# Cinnamic acid

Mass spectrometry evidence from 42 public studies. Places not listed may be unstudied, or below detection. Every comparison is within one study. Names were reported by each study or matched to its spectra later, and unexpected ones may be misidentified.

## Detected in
- feces (Homo sapiens)  5 studies
- blood serum (Mus musculus)  5 studies
- feces (Mus musculus)  2 studies
- root (Arabidopsis thaliana)  1 study
- cell suspension culture (Arabidopsis thaliana)  1 study
- root (Arachis hypogaea)  1 study
- rumen fluid (Bos taurus)  1 study
- mesophyll cells (Brassica napus)  1 study
- guard cells (Brassica napus)  1 study
- feces (Cervus elaphus)  1 study
- xylem (Dalbergia odorifera)  1 study
- blood plasma (Equus caballus)  1 study
- floral nectar (Eriobotrya japonica)  1 study
- honey (Eriobotrya japonica)  1 study
- feces (Felis catus)  1 study
- cecal contents (Gallus gallus)  1 study
- blood serum (Homo sapiens)  1 study
- root (Medicago sativa)  1 study
- colon contents (Mus musculus)  1 study
- intestinal contents (Mus musculus)  1 study
- colonic contents (Mus musculus)  1 study
- leaf (Nicotiana tabacum)  1 study
- root (Nicotiana tabacum)  1 study
- crown root peel (Piper methysticum)  1 study
- crown root without peel (Piper methysticum)  1 study
- crown root (Piper methysticum)  1 study
- lateral root (Piper methysticum)  1 study
- stem peel (Piper methysticum)  1 study
- stem without peel (Piper methysticum)  1 study
- stem (Piper methysticum)  1 study
- leaf (Piper sarmentosum)  1 study
- flower (Piper sarmentosum)  1 study
- fruit (Piper sarmentosum)  1 study
- root (Piper sarmentosum)  1 study
- stem (Piper sarmentosum)  1 study
- blood serum (Rattus norvegicus)  1 study
- leaf (Solanum tuberosum)  1 study
- cecal content (Sus scrofa)  1 study
- anther (Triticum aestivum with Fusarium graminearum)  1 study
- leaf (Triticum aestivum)  1 study
- leaf (Zea mays)  1 study
- pasture forage (microbial community)  1 study
- rhizosphere soil (microbial community with Nicotiana tabacum)  1 study
- rhizosphere soil (microbial community with Arachis hypogaea)  1 study

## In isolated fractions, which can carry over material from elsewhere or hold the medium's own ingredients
- root, root exudates (Musa acuminata)  1 study

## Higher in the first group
- human feces | inflammatory bowel disease vs healthy controls | 3.2x (n=43)

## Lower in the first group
- feces of Gansu red deer (Cervus elaphus kansuensis) | wild vs captive red deer | 1.8x (n=6)
- mature loquat (Eriobotrya japonica) honey made by honey bees vs floral nectar of loquat (Eriobotrya japonica) | loquat honey vs loquat nectar | 8.4x (n=3)
- leaves of Zea mays B73 seedlings | PEG-6000 osmotic stress (48 h) vs before treatment | 2.3x (n=3)
- leaves of Zea mays B73 seedlings | PEG-6000 osmotic stress (96 h) vs before treatment | 2.8x (n=3)
- roots of field-grown Medicago sativa (alfalfa) on saline-alkali soil | October (5 °C soil, cold acclimation) vs September (20 °C soil), cv. Blue Moon | 2.5x (n=4)
- roots of field-grown Medicago sativa (alfalfa) on saline-alkali soil | cv. Zhaodong vs cv. Blue Moon, September (20 °C soil) | 5.2x (n=4)
- roots of field-grown Medicago sativa (alfalfa) on saline-alkali soil | cv. Zhaodong vs cv. Blue Moon, October (5 °C soil) | 1.6x (n=4)

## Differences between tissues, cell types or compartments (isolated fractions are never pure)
- Piper methysticum | stem peel vs peeled stem | 2.1x higher (n=3)